gamma-Glu-Met

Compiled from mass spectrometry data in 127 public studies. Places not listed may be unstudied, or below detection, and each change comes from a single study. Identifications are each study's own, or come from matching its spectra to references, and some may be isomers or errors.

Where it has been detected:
blood plasma (Homo sapiens)	16 studies
blood serum (Mus musculus)	11 studies
blood serum (Homo sapiens)	10 studies
cecal contents (Mus musculus)	9 studies
feces (Mus musculus)	7 studies
feces (Homo sapiens)	6 studies
blood plasma (Mus musculus)	5 studies
brain (Mus musculus)	3 studies
blood plasma (Bos taurus)	2 studies
blood serum (Bos taurus)	2 studies
liver (Eleutheronema tetradactylum)	2 studies
HEK293 cells (Homo sapiens)	2 studies
placenta (Mus musculus)	2 studies
blood serum (Rattus norvegicus)	2 studies
seed (Amaranthus caudatus)	1 study
mycelium (Aspergillus fumigatus)	1 study
polyp (Aurelia coerulea)	1 study
polyp (Aurelia coerulea with Bacillus paramycoides)	1 study
taproot (Beta vulgaris)	1 study
feces (Bos taurus)	1 study
rectal contents (Bos taurus)	1 study
blood plasma (Canis lupus familiaris)	1 study
ovary (Capra hircus)	1 study
uterus (Capra hircus)	1 study
feces (Cervus elaphus)	1 study
intestinal contents (Cyprinus carpio)	1 study
larva (Danio rerio)	1 study
head (Drosophila melanogaster)	1 study
intestine (Eleutheronema tetradactylum)	1 study
cecal contents (Gallus gallus)	1 study
cecum (Gallus gallus)	1 study
cultured cells (Hannaella zeae)	1 study
saliva (Homo sapiens)	1 study
colostrum (Homo sapiens)	1 study
A549 cells (Homo sapiens)	1 study
colon (Homo sapiens)	1 study
sputum (Homo sapiens)	1 study
skin (Homo sapiens)	1 study
patient-derived xenograft tumor (Homo sapiens with Mus musculus)	1 study
breast tumor (Homo sapiens)	1 study
MCF-7 cells (Homo sapiens)	1 study
MDA-MB-231 cells (Homo sapiens)	1 study
glioblastoma xenograft (Homo sapiens with Mus musculus)	1 study
pancreas (Homo sapiens)	1 study
Panc 10.05 cells (Homo sapiens)	1 study
ISE6 cells (Ixodes scapularis)	1 study
ISE6 cells (Ixodes scapularis with Anaplasma phagocytophilum)	1 study
ISE6 cells (Ixodes scapularis with Borrelia burgdorferi)	1 study
ISE6 cells (Ixodes scapularis with Rickettsia buchneri)	1 study
hepatopancreas (Macrobrachium rosenbergii)	1 study
seed (Medicago truncatula)	1 study
cecal contents (Mus musculus with Clostridioides difficile)	1 study
liver (Mus musculus)	1 study
colon contents (Mus musculus)	1 study
colon (Mus musculus)	1 study
hepatocellular carcinoma (Mus musculus)	1 study
intestinal contents (Mus musculus)	1 study
intestine (Mus musculus)	1 study
lung (Mus musculus)	1 study
visceral white adipose tissue (Mus musculus)	1 study
prostate (Mus musculus)	1 study
fetal serum (Mus musculus)	1 study
peritoneal macrophages (Mus musculus)	1 study
striatum (Mus musculus)	1 study
liver (Oncorhynchus mykiss)	1 study
grain (Oryza sativa)	1 study
longissimus dorsi muscle (Ovis aries)	1 study
feces (Ovis aries)	1 study
rhizome (Paris fargesii)	1 study
rhizome (Paris forrestii)	1 study
rhizome (Paris polyphylla var. yunnanensis)	1 study
feces (Rattus norvegicus)	1 study
blood plasma (Rattus norvegicus)	1 study
kidney (Rattus norvegicus)	1 study
cultured cells (Saccharomyces cerevisiae)	1 study
blood serum (Sus scrofa)	1 study
biceps femoris muscle (Sus scrofa)	1 study
heart (Sus scrofa)	1 study
fermented mung bean sour liquid (microbial community with Vigna radiata)	1 study
cultured cells (microbial community)	1 study
supragingival dental plaque (microbial community with Homo sapiens)	1 study

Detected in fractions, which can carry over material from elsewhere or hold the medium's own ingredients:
Caco-2 cells, culture medium (Homo sapiens)	1 study
cultured cells, culture medium (Lactobacillus crispatus)	1 study
proximal colon, mucus (Mus musculus)	1 study
MSIE cells, culture medium (Mus musculus)	1 study

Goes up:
DSS-induced colitis vs normal control [cecal contents of female C57BL/6N mice]: 3.7x (n=6)
redeye mutant vs iso31 control [heads of mixed-sex adult Drosophila melanogaster on the iso31 background]: 1.8x (n=5)
postnatal day 9 vs postnatal day 6 [lenses of wild-type C57BL/6J mice]: 2.1x (n=4)
embryonic day 19.5 vs 15.5 [liver of mouse embryos in late gestation]: 2.1x (n=6)
chronic venous ulcer edge vs unwounded skin [skin biopsies from the lower leg of older human adults]: 2x (n=9)

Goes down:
high-fat high-fructose diet vs basal diet (10 weeks) [blood plasma of male Sprague-Dawley rats]: 2x (n=6)
metformin vs vehicle, day 14 of experimental autoimmune myocarditis [blood plasma of male BALB/c mice with experimental autoimmune myocarditis]: 1.6x (n=6)
transplant recipients without GVHD (day 90) vs healthy sibling donors [human EDTA blood plasma from adults in HLA-identical sibling stem cell transplant pairs]: 1.6x (n=30)
transplant recipients at acute GVHD onset vs healthy sibling donors [human EDTA blood plasma from adults in HLA-identical sibling stem cell transplant pairs]: 1.8x (n=26)
calorie restriction (fasted overnight) vs ad libitum feeding (not fasted) [blood serum of 87-week-old female C57BL/6J mice]: 1.6x (n=8)
8 h time-restricted feeding (fasted overnight) vs ad libitum feeding (not fasted) [blood serum of 87-week-old female C57BL/6J mice]: 1.6x (n=7)
Lactobacillus xujianguonis HT111-2 vs no treatment, both with DSS colitis [cecal contents of female C57BL/6N mice]: 2.5x (n=6)
wild vs captive red deer [feces of Gansu red deer (Cervus elaphus kansuensis)]: 29x (n=6)
antibiotic treatment vs untreated [feces of female C57BL/6J mice]: 3.3x (n=8)
methylation-defective PKM2 (3RK) vs wild-type PKM2, both re-expressed in PKM2 knockout cells [human MCF-7 breast cancer cells]: 2.4x (n=4)
2 mM butyrate (2 days) vs untreated [culture medium (<3 kDa fraction) of immortalized mouse small intestinal epithelial (MSIE) cells]: 1.7x (n=4)
Hi-MYC vs wild type, both on control diet [dorsolateral prostate lobes of 24-week-old FVB mice]: 2.1x (n=6)
Hi-MYC vs wild type, both on high-fat diet [dorsolateral prostate lobes of 24-week-old FVB mice]: 1.8x (n=6)
acute wound edge day 7 vs unwounded skin [skin biopsies from the lower leg of older human adults]: 2x (n=13)